== Metabolites detected in human HEK293 cell clones stably expressing wild-type or A226Y mutant RPS2 (rows 1–154 of 464) ==

Human HEK293 cells were stably transfected with vectors carrying either normal ribosomal protein RPS2 or the A226Y variant, which makes the ribosome misread codons and read through stop codons, and independent clones were selected under hygromycin. The clones were serum-starved for a day, then grown for a day in serum-containing DMEM. They were detached, washed in PBS and collected as cell pellets for untargeted metabolite profiling. This page pools both genotypes to show what the cells contain overall.

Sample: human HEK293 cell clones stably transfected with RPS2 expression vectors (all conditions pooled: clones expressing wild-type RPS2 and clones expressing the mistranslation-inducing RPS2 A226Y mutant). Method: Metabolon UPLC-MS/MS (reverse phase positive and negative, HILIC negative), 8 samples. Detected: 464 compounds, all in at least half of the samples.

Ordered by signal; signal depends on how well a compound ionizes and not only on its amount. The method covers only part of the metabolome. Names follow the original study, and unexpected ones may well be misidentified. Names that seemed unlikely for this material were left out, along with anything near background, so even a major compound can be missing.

{"rank": 1, "molecule": "Glutamic acid"}
{"rank": 2, "molecule": "Glutamine"}
{"rank": 3, "molecule": "Proline"}
{"rank": 4, "molecule": "Creatine"}
{"rank": 5, "molecule": "Malic acid"}
{"rank": 6, "molecule": "Phosphocholine"}
{"rank": 7, "molecule": "Threonine"}
{"rank": 8, "molecule": "Phenylalanine"}
{"rank": 9, "molecule": "Palmitic acid"}
{"rank": 10, "molecule": "Alanine"}
{"rank": 11, "molecule": "Oleic acid"}
{"rank": 12, "molecule": "N-Acetylaspartic acid"}
{"rank": 13, "molecule": "Valine"}
{"rank": 14, "molecule": "Isoleucine"}
{"rank": 15, "molecule": "Leucine"}
{"rank": 16, "molecule": "Histidine"}
{"rank": 17, "molecule": "Methionine"}
{"rank": 18, "molecule": "Lactic acid"}
{"rank": 19, "molecule": "Glutathione"}
{"rank": 20, "molecule": "Arginine"}
{"rank": 21, "molecule": "Stearic acid"}
{"rank": 22, "molecule": "Aspartic acid"}
{"rank": 23, "molecule": "Pantothenic acid"}
{"rank": 24, "molecule": "AMP"}
{"rank": 25, "molecule": "Lysine"}
{"rank": 26, "molecule": "Tyrosine"}
{"rank": 27, "molecule": "myo-Inositol"}
{"rank": 28, "molecule": "Pyroglutamic acid"}
{"rank": 29, "molecule": "Serine"}
{"rank": 30, "molecule": "PC 18:1_18:1 (tentative)"}
{"rank": 31, "molecule": "Carnitine"}
{"rank": 32, "molecule": "PC 16:0_16:1 (tentative)"}
{"rank": 33, "molecule": "Glycine"}
{"rank": 34, "molecule": "Nicotinamide"}
{"rank": 35, "molecule": "Choline"}
{"rank": 36, "molecule": "Tryptophan"}
{"rank": 37, "molecule": "Myristic acid"}
{"rank": 38, "molecule": "CAR 2:0"}
{"rank": 39, "molecule": "Asparagine"}
{"rank": 40, "molecule": "Betaine"}
{"rank": 41, "molecule": "Cystathionine"}
{"rank": 42, "molecule": "Phosphate"}
{"rank": 43, "molecule": "ADMA or SDMA"}
{"rank": 44, "molecule": "Palmitoleic acid"}
{"rank": 45, "molecule": "SM 34:1;O2"}
{"rank": 46, "molecule": "3-Hydroxy-3-methylglutaric acid"}
{"rank": 47, "molecule": "Succinic acid"}
{"rank": 48, "molecule": "Erythronic acid (tentative)"}
{"rank": 49, "molecule": "PC 16:1_18:1 (tentative)"}
{"rank": 50, "molecule": "Fumaric acid"}
{"rank": 51, "molecule": "trans-4-Hydroxyproline"}
{"rank": 52, "molecule": "2-Hydroxyglutaric acid"}
{"rank": 53, "molecule": "Cytidine"}
{"rank": 54, "molecule": "Creatinine"}
{"rank": 55, "molecule": "Gulonic acid (tentative)"}
{"rank": 56, "molecule": "Deoxycarnitine"}
{"rank": 57, "molecule": "PE 16:0_18:1"}
{"rank": 58, "molecule": "UMP"}
{"rank": 59, "molecule": "Cysteine"}
{"rank": 60, "molecule": "CAR 3:0"}
{"rank": 61, "molecule": "PE 18:1_18:1"}
{"rank": 62, "molecule": "GMP"}
{"rank": 63, "molecule": "N-Acetylserine"}
{"rank": 64, "molecule": "Hypoxanthine"}
{"rank": 65, "molecule": "Glycerophosphocholine"}
{"rank": 66, "molecule": "FA 20:1"}
{"rank": 67, "molecule": "PE 18:0_18:1"}
{"rank": 68, "molecule": "UDP-N-acetylglucosamine"}
{"rank": 69, "molecule": "MG 16:0"}
{"rank": 70, "molecule": "PC P-16:0/18:1 (tentative)"}
{"rank": 71, "molecule": "Inosine"}
{"rank": 72, "molecule": "Guanine"}
{"rank": 73, "molecule": "Pyroglutamine (tentative)"}
{"rank": 74, "molecule": "PE P-16:0/18:1 (tentative)"}
{"rank": 75, "molecule": "Ornithine"}
{"rank": 76, "molecule": "Citric acid"}
{"rank": 77, "molecule": "beta-Alanine"}
{"rank": 78, "molecule": "1-Methylhistidine"}
{"rank": 79, "molecule": "PC 16:0_16:0"}
{"rank": 80, "molecule": "1-Pyrroline-5-carboxylic acid"}
{"rank": 81, "molecule": "MG 18:1"}
{"rank": 82, "molecule": "CAR 4:0"}
{"rank": 83, "molecule": "CMP"}
{"rank": 84, "molecule": "Uracil"}
{"rank": 85, "molecule": "5'-Methylthioadenosine"}
{"rank": 86, "molecule": "Uridine"}
{"rank": 87, "molecule": "Hypotaurine"}
{"rank": 88, "molecule": "PS 18:0_18:1"}
{"rank": 89, "molecule": "Cer 18:1;O2/16:0"}
{"rank": 90, "molecule": "N-Acetylmethionine"}
{"rank": 91, "molecule": "CAR 5:0"}
{"rank": 92, "molecule": "PS 16:0_18:1"}
{"rank": 93, "molecule": "UDP-N-acetylgalactosamine"}
{"rank": 94, "molecule": "Glycerophosphoinositol (tentative)"}
{"rank": 95, "molecule": "Thiamine"}
{"rank": 96, "molecule": "5-Aminopentanoic acid"}
{"rank": 97, "molecule": "Cholesterol"}
{"rank": 98, "molecule": "PC P-16:0/16:1 (tentative)"}
{"rank": 99, "molecule": "Citrulline"}
{"rank": 100, "molecule": "Arachidonic acid"}
{"rank": 101, "molecule": "Pyridoxal"}
{"rank": 102, "molecule": "2-Hydroxypalmitic acid"}
{"rank": 103, "molecule": "Pentadecanoic acid"}
{"rank": 104, "molecule": "HexCer 18:1;O2/16:0"}
{"rank": 105, "molecule": "PE P-18:1/18:1 (tentative)"}
{"rank": 106, "molecule": "Isobutyrylcarnitine"}
{"rank": 107, "molecule": "Glycerophosphoglycerol"}
{"rank": 108, "molecule": "S-Adenosylmethionine"}
{"rank": 109, "molecule": "SM 18:1;O2/24:1 or SM 18:2;O2/24:0 (tentative)"}
{"rank": 110, "molecule": "N-Acetylaspartylglutamic acid"}
{"rank": 111, "molecule": "PC P-16:0/16:0 (tentative)"}
{"rank": 112, "molecule": "Adenosine"}
{"rank": 113, "molecule": "N6,N6,N6-Trimethyllysine"}
{"rank": 114, "molecule": "4-Hydroxyphenyllactic acid"}
{"rank": 115, "molecule": "N-Acetylglutamic acid"}
{"rank": 116, "molecule": "Thioproline"}
{"rank": 117, "molecule": "FA 17:1"}
{"rank": 118, "molecule": "Orotic acid"}
{"rank": 119, "molecule": "PC 18:1_18:2 (tentative)"}
{"rank": 120, "molecule": "Docosahexaenoic acid"}
{"rank": 121, "molecule": "CDP-choline"}
{"rank": 122, "molecule": "Galactonic acid"}
{"rank": 123, "molecule": "Adenine"}
{"rank": 124, "molecule": "15-Methylpalmitic acid"}
{"rank": 125, "molecule": "PE P-18:0/20:4 (tentative)"}
{"rank": 126, "molecule": "Heptadecanoic acid"}
{"rank": 127, "molecule": "LPC 16:0"}
{"rank": 128, "molecule": "IMP"}
{"rank": 129, "molecule": "Cys-Gly"}
{"rank": 130, "molecule": "FA 22:1"}
{"rank": 131, "molecule": "Guanosine"}
{"rank": 132, "molecule": "gamma-Glu-Glu"}
{"rank": 133, "molecule": "Cysteinesulfinic acid"}
{"rank": 134, "molecule": "Adenylosuccinic acid"}
{"rank": 135, "molecule": "Glycerophosphoethanolamine"}
{"rank": 136, "molecule": "4-Guanidinobutanoic acid"}
{"rank": 137, "molecule": "Taurine"}
{"rank": 138, "molecule": "Sorbitol"}
{"rank": 139, "molecule": "FA 19:1"}
{"rank": 140, "molecule": "N-Acetylalanine"}
{"rank": 141, "molecule": "PC 16:0_18:0"}
{"rank": 142, "molecule": "3-Hydroxyisovalerylcarnitine"}
{"rank": 143, "molecule": "Allantoin"}
{"rank": 144, "molecule": "2-Oxoglutaric acid"}
{"rank": 145, "molecule": "Arachidic acid"}
{"rank": 146, "molecule": "Argininosuccinic acid"}
{"rank": 147, "molecule": "Oxaloacetic acid"}
{"rank": 148, "molecule": "FA 14:1"}
{"rank": 149, "molecule": "MG 16:1 (tentative)"}
{"rank": 150, "molecule": "gamma-Glu-Gln"}
{"rank": 151, "molecule": "Sulfate (tentative)"}
{"rank": 152, "molecule": "2-Aminoadipic acid"}
{"rank": 153, "molecule": "SM 18:1;O2/18:0"}
{"rank": 154, "molecule": "Orotidine"}

Free amino acids lead the list, with glutamate, glutamine and proline highest, followed by creatine, malate and phosphocholine. Glutathione, carnitine and acetylcarnitine (CAR 2:0) also rank high, alongside the common membrane phosphatidylcholines and the fatty acids palmitic and oleic acid. The cells were grown in serum-containing medium, so some essential amino acids and vitamins may partly reflect uptake from the culture medium.